Title: 2,3-Dihydroxypyridine

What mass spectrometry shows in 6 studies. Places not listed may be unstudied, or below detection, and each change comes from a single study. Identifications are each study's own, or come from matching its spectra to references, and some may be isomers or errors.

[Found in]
* urine (Homo sapiens)	2 studies
* blood serum (Homo sapiens)	2 studies
* blood plasma (Homo sapiens)	2 studies

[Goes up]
* urine (spot and 24-h) of adults in an inpatient feeding trial; ultra-processed diet vs unprocessed diet (2 weeks each, crossover): 2.3x (n=20)